Lactucopicrin

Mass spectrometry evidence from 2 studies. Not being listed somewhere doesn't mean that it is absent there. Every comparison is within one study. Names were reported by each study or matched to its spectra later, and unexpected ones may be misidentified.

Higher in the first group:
forcing at 21 °C vs 11 °C, both 3 weeks, variety Symphonie, in leaves of forced Belgian endive (Cichorium intybus) chicons: 2.6-fold (n=10)
forcing at 21 °C vs 11 °C, both 3 weeks, variety Takine, in leaves of forced Belgian endive (Cichorium intybus) chicons: 5.3-fold (n=9)
forcing at 21 °C vs 11 °C, both 3 weeks, variety Vintor, in leaves of forced Belgian endive (Cichorium intybus) chicons: 2.3-fold (n=10)

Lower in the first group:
variety Takine vs Symphonie, both forced 3 weeks at 16 °C, in leaves of forced Belgian endive (Cichorium intybus) chicons: 2-fold (n=10)
5 days of storage at 7 °C vs just after cutting, fast-browning cultivar, in fresh-cut leaf midribs of iceberg lettuce (Lactuca sativa): 9.6-fold (n=5)
5 days of storage at 7 °C vs just after cutting, slow-browning cultivar, in fresh-cut leaf midribs of iceberg lettuce (Lactuca sativa): 5.7-fold (n=4)